## Jejunal metabolite changes from Pediococcus pentosaceus pretreatment in Escherichia coli-challenged yak calves

All calves in this comparison were challenged with enterotoxigenic Escherichia coli (ETEC), a diarrhoea-causing pathogen of the small intestine. One group of yak calves (Bos grunniens) had first been given the lactic acid bacterium Pediococcus pentosaceus NQ0729 as a candidate probiotic, and the other had not. Jejunal samples were surveyed by untargeted reverse-phase LC-MS/MS in positive and negative ion modes.

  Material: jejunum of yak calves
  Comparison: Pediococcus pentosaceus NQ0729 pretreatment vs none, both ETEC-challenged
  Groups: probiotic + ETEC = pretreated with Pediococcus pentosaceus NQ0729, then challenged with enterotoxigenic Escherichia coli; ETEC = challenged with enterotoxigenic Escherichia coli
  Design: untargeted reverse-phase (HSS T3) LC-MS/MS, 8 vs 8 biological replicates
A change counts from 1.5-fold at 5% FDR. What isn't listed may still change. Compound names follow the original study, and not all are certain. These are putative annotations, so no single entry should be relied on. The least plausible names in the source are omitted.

Of 294 compounds tested, none was higher and 4 lower in “probiotic + ETEC” than in “ETEC”.

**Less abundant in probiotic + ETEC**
compound	fold	q
Nicotinic acid	3.9×	0.04
PE 18:1_18:1	3.1×	0.04
Thymidine	2.3×	0.04
Serine	1.7×	0.05

Nicotinic acid and thymidine rise after ETEC challenge in unprotected calves. Both are lower with probiotic pretreatment, by about the same factor as that rise, bringing them close to unchallenged levels. A diacyl phosphatidylethanolamine (PE 18:1_18:1) and serine are also lower.